Polar metabolites of Chlamydomonas reinhardtii strain CC124 after 3 days in TAP medium

Cells of the green alga Chlamydomonas reinhardtii, laboratory strain CC124, were grown for 3 days in liquid TAP (Tris-acetate-phosphate) medium under light. They were harvested by centrifugation, and their metabolites were extracted in 80% methanol and profiled by reverse-phase liquid chromatography-mass spectrometry. The samples come from a study of metabolic variation among nine Chlamydomonas strains over time, aimed at engineering higher triglyceride production.

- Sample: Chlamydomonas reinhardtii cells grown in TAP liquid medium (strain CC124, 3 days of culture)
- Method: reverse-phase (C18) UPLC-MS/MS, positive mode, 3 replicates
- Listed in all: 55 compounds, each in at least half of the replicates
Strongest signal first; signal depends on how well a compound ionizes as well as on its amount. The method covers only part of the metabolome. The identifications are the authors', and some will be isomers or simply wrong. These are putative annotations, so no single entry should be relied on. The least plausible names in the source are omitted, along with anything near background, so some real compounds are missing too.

rank,metabolite
1,Guanosine
2,Phosphate
3,Lactic acid
4,Pheophorbide A
5,Glutamic acid
6,Aspartic acid
7,Adenosine
8,Galactosylglycerol
9,3-Isopropylmalic acid
10,Glycerol 3-phosphate
11,MGMG 16:0
12,Histidine
13,Malic acid
14,Xylulose 5-phosphate
15,Glucose 6-phosphate
16,Arginine
17,UMP
18,Pyruvic acid
19,Glutamine
20,Adenine
21,Guanine
22,Hypoxanthine
23,Uridine
24,GMP
25,Sedoheptulose 7-phosphate
26,Hydroxyacetone phosphate
27,Xanthine
28,Ornithine
29,Uracil
30,GABA
31,Threonine
32,Tyrosine
33,CMP
34,Phenylalanine
35,Phosphoethanolamine
36,5-Aminolevulinic acid
37,Ascorbic acid
38,Glyceric acid
39,Citric acid
40,Palmitic acid
41,Fumaric acid
42,Methionine
43,Argininosuccinic acid
44,Leucine
45,Pantothenic acid
46,2-Oxoglutaric acid
47,S-Adenosylhomocysteine
48,Nicotinic acid
49,Cytidine
50,N-Acetylglutamic acid
51,N-Acetylornithine
52,Cysteine
53,Proline
54,FA 16:1
55,Glutathione

Besides nucleosides and amino acids, the list includes several pentose phosphate pathway intermediates (glucose 6-phosphate, xylulose 5-phosphate, sedoheptulose 7-phosphate) and a run of arginine biosynthesis intermediates, from N-acetylglutamic acid and N-acetylornithine to ornithine and argininosuccinic acid. Because TAP medium is rich in phosphate and the cells were pelleted from culture, part of the phosphate signal may come from carried-over medium. Pheophorbide A, a chlorophyll breakdown product, is also prominent.